# Metabolites detected in serum of SAMP8 mice (negative ion mode)

Serum from a study of SAMP8 mice, a senescence-accelerated Alzheimer's disease model, was analysed by untargeted reversed-phase LC-MS/MS in negative ion mode. Samples from all experimental groups, including acupuncture-treated animals, were pooled. The study examines links between the gut microbiota and the host.

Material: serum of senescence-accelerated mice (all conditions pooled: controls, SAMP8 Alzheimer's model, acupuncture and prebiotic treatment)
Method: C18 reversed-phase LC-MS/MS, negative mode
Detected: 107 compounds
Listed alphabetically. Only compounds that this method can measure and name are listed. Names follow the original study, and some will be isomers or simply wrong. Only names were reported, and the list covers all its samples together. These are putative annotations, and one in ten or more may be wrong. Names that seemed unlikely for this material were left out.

1,5-Anhydroglucitol
1-Pyrroline-5-carboxylic acid
12,13-DiHOME
12-Ketodeoxycholic acid
13-HODE
2-Hydroxycaproic acid
2-Hydroxyglutaric acid
2-Methylbutyrylglycine
2-Oxobutanoic acid
2-Oxoglutaric acid
3,7-Dihydroxy-12-oxocholanoic acid
3-(3-Hydroxyphenyl)propionic acid sulfate
3-Hydroxyadipic acid
3-Hydroxydecanoic acid
3-Hydroxyoctanoic acid
3-Hydroxysuberic acid
4-Ethylphenyl sulfate
4-Methylcatechol sulfate
4-Pyridoxic acid
5-HETE
9,10-DiHOME
Acetylglycine
Adrenic acid
Allantoin
Arachidonic acid
Arginine
Ascorbic acid
Aspartic acid
Azelaic acid
beta-Muricholic acid
Cholesterol sulfate
Citric acid
Cysteine-glutathione disulfide
Deoxycholic acid
Deoxycytidine
Deoxyuridine
Docosahexaenoic acid
Docosapentaenoic acid
Enterolactone sulfate
Equol 4'-O-glucuronide
FA 20:1
FA 20:2
FA 22:5
Fumaric acid
gamma-Linolenic acid
Genistein
Genistein 7-sulfate
Gluconic acid
Glutamic acid
Glyceric acid
Glycerophosphoinositol
Glycitein sulfate
Glyco-beta-muricholic acid
Glycodeoxycholic acid
Hexadecanedioic acid
Hexanoylglycine
Histidine
Hydroxyphenylacetylglycine
Hydroxyphenyllactic acid
Indole-3-carboxaldehyde
Indoxyl sulfate
Isobutyrylglycine
Kynurenic acid
Lactic acid
Lauric acid
Linoleic acid
Lithocholic acid
LPE 16:1
LPE 18:2
LPE 20:3
LPE 20:4
LPE 22:4
LPE 22:5
LPE 22:6
LPE P-16:0
LPI 16:0
LPI 18:0
LPI 18:1
LPI 18:2
LPI 20:3
LPI 20:4
LPI 22:6
Malonic acid
Methylsuccinic acid
Myristic acid
Myristoleic acid
N-Acetylaspartic acid
N-Acetylphenylalanine
N-Glycolylneuraminic acid
N-Palmitoylglycine
N-Palmitoyltaurine
N-Stearoyltaurine
omega-Muricholic acid
p-Cresol glucuronide
p-Cresol sulfate
Palmitoleic acid
Phenylacetylglycine
Phenyllactic acid
Serine
Stearic acid
Succinic acid
Sulfate
Tauro-beta-muricholic acid
Thymidine
Tryptophan
Tyrosine
Urocanic acid

Many compounds in this serum list come from gut bacteria and reach the blood after conjugation in the host. Examples are indoxyl sulfate, p-cresol sulfate, 4-ethylphenyl sulfate and enterolactone sulfate. Conjugated bile acids such as glyco-beta-muricholic and tauro-beta-muricholic acid are also present.